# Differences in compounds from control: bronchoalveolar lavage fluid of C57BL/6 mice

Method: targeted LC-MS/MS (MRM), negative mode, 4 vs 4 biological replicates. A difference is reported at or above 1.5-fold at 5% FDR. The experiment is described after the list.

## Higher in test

| molecule | factor | replicates agreeing | q |
| --- | --- | --- | --- |
| 17-HDoHE | 15x | 4/4 | 0.0002 |
| Adrenic acid | 14x | 4/4 | 5e-05 |
| 5,6-EET | 14x | 4/4 | 0.004 |
| 11-HDoHE | 14x | 4/4 | 0.0007 |
| 14-HDoHE | 12x | 4/4 | 0.0002 |
| 19,20-DiHDPA | 11x | 4/4 | 5e-05 |
| 10-HDoHE | 10x | 4/4 | 0.004 |
| 8-HDoHE | 10x | 4/4 | 0.0002 |
| 18-HETE | 9.4x | 4/4 | 0.0002 |
| Prostaglandin F1alpha | 8.8x | 4/4 | 0.03 |
| 5-oxoETE | 7.9x | 4/4 | 0.02 |
| 16-HDoHE | 6.8x | 4/4 | 5e-05 |
| 13-HDoHE | 6.7x | 4/4 | 0.0002 |
| 14,15-EET | 6.7x | 4/4 | 0.0007 |
| 15-HEPE | 6.5x | 4/4 | 0.001 |
| Arachidonic acid | 6x | 4/4 | 5e-05 |
| 15-HETrE | 5.8x | 4/4 | 0.002 |
| 15-HETE | 5.5x | 4/4 | 0.0006 |
| 13-HOTrE(gamma) | 4.7x | 4/4 | 0.03 |
| 11-HETE | 4.7x | 4/4 | 0.001 |
| 8-HETE | 4.5x | 4/4 | 0.0007 |
| 13,14-Dihydro-15-keto-PGE2 | 4.4x | 4/4 | 0.02 |
| 13-HODE | 4.4x | 4/4 | 0.02 |
| 13-HOTrE | 4.3x | 4/4 | 0.02 |
| 12,13-DiHOME | 4.3x | 4/4 | 0.0003 |
| 14,15-DiHETrE | 4.2x | 4/4 | 0.0002 |
| tetranor-12R-HETE | 3.9x | 4/4 | 0.0007 |
| 4-HDoHE | 3.7x | 4/4 | 0.001 |
| 19(20)-EpDPE | 3.7x | 4/4 | 0.0002 |
| 11,12-EET | 3.5x | 4/4 | 0.001 |
| 11,12-DiHETrE | 3.5x | 4/4 | 0.002 |
| 12-HHTrE | 3.4x | 4/4 | 0.02 |
| Prostaglandin J2 | 3x | 4/4 | 0.02 |
| PGD2 | 2.9x | 4/4 | 0.03 |
| 9-HODE | 2.7x | 4/4 | 0.03 |
| 12-HEPE | 2.6x | 4/4 | 0.03 |
| 9,10-DiHOME | 2.6x | 4/4 | 0.004 |
| 12,13-EpOME | 2.6x | 4/4 | 0.01 |
| 12-HETE | 2.6x | 4/4 | 0.008 |
| 9,10-EpOME | 2.3x | 4/4 | 0.007 |
| 13-OxoODE | 2.1x | 4/4 | 0.02 |
| 5-HETE | 1.9x | 4/4 | 0.01 |
| Prostaglandin E2 | 1.9x | 4/4 | 0.02 |
| 20-HDoHE | 1.7x | 4/4 | 0.01 |

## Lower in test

| metabolite | factor | replicates agreeing | q |
| --- | --- | --- | --- |
| LTC4 | 35x | 4/4 | 5e-05 |
| LTB4 | 5.2x | 2/2 | 0.03 |

The comparison: influenza X31 day 7 vs mock (PBS, day 13). Airway lavage fluid was collected from C57BL/6 mice 7 days after infection with 200,000 PFU of X31, a reassortant influenza A virus, and compared with lavage from PBS-treated mice sampled at day 13. The targeted LC-MS/MS panel covers free fatty acids and oxylipins; DHA-derived hydroxy acids such as 17-HDoHE and 14-HDoHE are pathway markers for the precursors of D-series resolvins and maresins.

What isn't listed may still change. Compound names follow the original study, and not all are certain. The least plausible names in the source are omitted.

DHA-derived monohydroxy products lead the increases (17-, 11-, 14-, 10-, 8-HDoHE), alongside adrenic acid, 5,6-EET and 19,20-DiHDPA, and most of the measured oxylipins are higher than in mock lavage. LTC4 and LTB4 are lower. Because so many compounds rise together, some of the increase likely reflects more cells and exudate in the inflamed airspace.